S-(1,2-Dicarboxyethyl)glutathione

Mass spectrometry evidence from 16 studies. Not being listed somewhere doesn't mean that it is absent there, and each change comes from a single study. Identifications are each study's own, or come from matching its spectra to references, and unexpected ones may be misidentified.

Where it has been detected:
liver (Mus musculus)  2 studies
brain (Mus musculus)  2 studies
cultured cells (Chaetoceros affinis)  1 study
Ramos cells (Homo sapiens)  1 study
patient-derived xenograft tumor (Homo sapiens with Mus musculus)  1 study
breast tumor (Homo sapiens)  1 study
glioblastoma xenograft (Homo sapiens with Mus musculus)  1 study
pancreas (Homo sapiens)  1 study
Panc 10.05 cells (Homo sapiens)  1 study
ISE6 cells (Ixodes scapularis)  1 study
ISE6 cells (Ixodes scapularis with Anaplasma phagocytophilum)  1 study
ISE6 cells (Ixodes scapularis with Borrelia burgdorferi)  1 study
ISE6 cells (Ixodes scapularis with Rickettsia buchneri)  1 study
colon (Macaca fascicularis)  1 study
MSIE cells (Mus musculus)  1 study
gastrocnemius muscle (Mus musculus)  1 study
lens (Mus musculus)  1 study
lens fiber cells (Mus musculus)  1 study
skeletal muscle (Mus musculus)  1 study
quadriceps muscle (Mus musculus)  1 study
striatum (Mus musculus)  1 study

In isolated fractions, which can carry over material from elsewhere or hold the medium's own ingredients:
cultured cells, culture medium (Prochlorococcus marinus)  1 study

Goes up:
2 mM butyrate (2 days) vs untreated [immortalized mouse small intestinal epithelial (MSIE) cells]: 6.2x (n=4)
clenbuterol (5 days) vs regular water, both overnight fasted [quadriceps muscle of adult male C57BL/6NTac mice]: 1.8x (n=7)

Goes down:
oligomycin (1 µM overnight) vs untreated, wild type [human Ramos Burkitt lymphoma cells]: 1.7x (n=4)
oligomycin (1 µM overnight) vs untreated, BCR knockout [human Ramos Burkitt lymphoma cells]: 1.5x (n=4)